Title: TG 12:0_16:1_18:2

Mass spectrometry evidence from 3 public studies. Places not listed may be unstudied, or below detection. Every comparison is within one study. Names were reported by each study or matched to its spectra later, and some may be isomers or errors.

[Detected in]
* skin (Mus musculus); 1 study
* milk (Mus musculus); 1 study

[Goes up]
* interscapular brown adipose tissue of mice | high-MUFA diet vs low-fat diet, both under cold exposure with calorie restriction | 2.5-fold (n=5)